PE P-16:0_20:4

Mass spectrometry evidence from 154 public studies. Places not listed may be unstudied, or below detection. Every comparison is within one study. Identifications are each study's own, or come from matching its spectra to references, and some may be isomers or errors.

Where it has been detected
liver (Mus musculus) | 17 studies
blood serum (Mus musculus) | 13 studies
blood plasma (Homo sapiens) | 12 studies
blood serum (Homo sapiens) | 6 studies
brain (Mus musculus) | 4 studies
heart (Mus musculus) | 4 studies
hippocampus (Mus musculus) | 3 studies
blood serum (Rattus norvegicus) | 3 studies
milk (Bos taurus) | 2 studies
HCT116 cells (Homo sapiens) | 2 studies
breast milk (Homo sapiens) | 2 studies
intestinal contents (Larimichthys crocea) | 2 studies
blood plasma (Mus musculus) | 2 studies
colon (Mus musculus) | 2 studies
skin (Mus musculus) | 2 studies
kidney (Mus musculus) | 2 studies
blood serum (Sus scrofa) | 2 studies
biceps femoris muscle (Sus scrofa) | 2 studies
milk (Sus scrofa) | 2 studies
skin (Anas platyrhynchos) | 1 study
BmN cells (Bombyx mori) | 1 study
milk (Bos grunniens) | 1 study
blood serum (Bos taurus) | 1 study
jejunal contents (Bos taurus) | 1 study
milk (Bubalus bubalis) | 1 study
milk (Camelus bactrianus) | 1 study
blood serum (Canis lupus familiaris) | 1 study
blood plasma (Canis lupus familiaris) | 1 study
lung (Canis lupus familiaris) | 1 study
lung (Canis lupus familiaris with Toxocara canis) | 1 study
milk (Capra hircus) | 1 study
milk (Equus asinus) | 1 study
blood plasma (Gallus gallus) | 1 study
blood plasma (Gallus gallus with Mycoplasma synoviae) | 1 study
cecal contents (Gallus gallus) | 1 study
seminal plasma (Gallus gallus) | 1 study
blood serum (Gallus gallus) | 1 study
liver (Homo sapiens) | 1 study
HL-60 cells (Homo sapiens) | 1 study
myometrium (Homo sapiens) | 1 study
NCI-H2452 cells (Homo sapiens) | 1 study
nasal lavage fluid (Homo sapiens) | 1 study
seminal plasma (Homo sapiens) | 1 study
Huh7 cells (Homo sapiens) | 1 study
iPSC-derived brain organoids (Homo sapiens) | 1 study
colorectal tumor (Homo sapiens) | 1 study
HEC-1-B cells (Homo sapiens) | 1 study
left atrial appendage (Homo sapiens) | 1 study
synovial fluid (Homo sapiens) | 1 study
tear fluid (Homo sapiens) | 1 study
786-O xenograft tumor (Homo sapiens with Mus musculus) | 1 study
glioma cells (Homo sapiens) | 1 study
cortical organoids (Homo sapiens) | 1 study
SH-SY5Y cells (Homo sapiens) | 1 study
corneal epithelial cells (Homo sapiens) | 1 study
corneal epithelial cells (Homo sapiens with Panax notoginseng) | 1 study
breast (Homo sapiens) | 1 study
bronchial epithelial lining fluid (Homo sapiens) | 1 study
sputum (Homo sapiens) | 1 study
Ramos cells (Homo sapiens) | 1 study
saliva (Homo sapiens) | 1 study
urine (Homo sapiens) | 1 study
red blood cells (Homo sapiens) | 1 study
gingiva (Homo sapiens) | 1 study
meningioma (Homo sapiens) | 1 study
semen (Homo sapiens) | 1 study
MRC-5 cells (Homo sapiens) | 1 study
MRC-5 cells (Homo sapiens with Human betaherpesvirus 5) | 1 study
milk (Homo sapiens) | 1 study
OVCAR-8 cells (Homo sapiens) | 1 study
cerebral cortex (Homo sapiens) | 1 study
PANC-1 cells (Homo sapiens) | 1 study
SW1990 cells (Homo sapiens) | 1 study
breast cancer cell lines (Homo sapiens) | 1 study
bone marrow-derived dendritic cells (Mus musculus) | 1 study
lung (Mus musculus) | 1 study
striatum (Mus musculus) | 1 study
EO771 cells (Mus musculus) | 1 study
sperm (Mus musculus) | 1 study
BV-2 cells (Mus musculus) | 1 study
frontal lobe (Mus musculus) | 1 study
skin wound (Mus musculus) | 1 study
spleen B cells (Mus musculus) | 1 study
4T1 tumor (Mus musculus) | 1 study
C2C12 cells (Mus musculus) | 1 study
hepatocytes (Mus musculus) | 1 study
feces (Mus musculus) | 1 study
gastrocnemius muscle (Mus musculus) | 1 study
colorectal tumor (Mus musculus) | 1 study
colon contents (Mus musculus) | 1 study
colon contents (Mus musculus with Toxoplasma gondii) | 1 study
subcutaneous adipose tissue (Mus musculus) | 1 study
lens (Mus musculus) | 1 study
epididymal white adipose tissue (Mus musculus) | 1 study
skeletal muscle (Mus musculus) | 1 study
visceral white adipose tissue (Mus musculus) | 1 study
embryonic stem cells (Mus musculus) | 1 study
cerebral cortex (Mus musculus) | 1 study
retina (Mus musculus) | 1 study
alveolar macrophages (Mus musculus) | 1 study
longissimus dorsi muscle (Ovis aries) | 1 study
skeletal muscle satellite cells (Ovis aries) | 1 study
left ventricle (Papio anubis) | 1 study
liver (Rattus norvegicus) | 1 study
cecal content (Rattus norvegicus) | 1 study
hippocampus (Rattus norvegicus) | 1 study
INS-1 cells (Rattus norvegicus) | 1 study
intestine (Seriola dumerili) | 1 study
placenta (Sus scrofa) | 1 study
heart (Sus scrofa) | 1 study
liver (Sus scrofa) | 1 study
blubber (Tursiops truncatus) | 1 study

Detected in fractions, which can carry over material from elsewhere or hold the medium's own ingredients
adipocytes, culture medium (Homo sapiens) | 1 study

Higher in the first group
insulin adipogenic induction vs uninduced, in cultured skeletal muscle satellite cells isolated from longissimus dorsi of 1-day-old Hu sheep: 1.6× (n=6)

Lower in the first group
acute GvHD onset vs no GvHD, both after allogeneic stem cell transplant, in EDTA blood plasma of adults: 1.5× (n=12)
transplant recipients at acute GvHD onset vs healthy sibling donors, in EDTA blood plasma of adults: 1.5× (n=12)
acute GVHD onset vs no GVHD (day 90), allogeneic stem cell transplant recipients, in human EDTA blood plasma from adults in HLA-identical sibling stem cell transplant pairs: 1.7× (n=26)
transplant recipients at acute GVHD onset vs healthy sibling donors, in human EDTA blood plasma from adults in HLA-identical sibling stem cell transplant pairs: 2.3× (n=26)
fatal vs asymptomatic COVID-19, in serum of adult COVID-19 patients without major comorbidities: 2.5× (n=16)
breast cancer vs healthy controls, in blood serum of adult women: 1.7× (n=27)
PEX3 knockout vs non-targeting control, both uninfected, in human MRC-5 lung fibroblasts: 1.7× (n=3)
PEX3 knockout vs non-targeting control, both HCMV-infected, in human MRC-5 lung fibroblasts: 1.8× (n=3)
1 µM IKE vs DMSO (24 h), in human SU-DHL-6 diffuse large B cell lymphoma cells: 1.6× (n=3)
Acaca deficiency vs control, day 8 after LCMV infection, in donor T follicular helper cells sorted from spleens of mouse recipients 8 days after LCMV infection: 1.7× (n=4)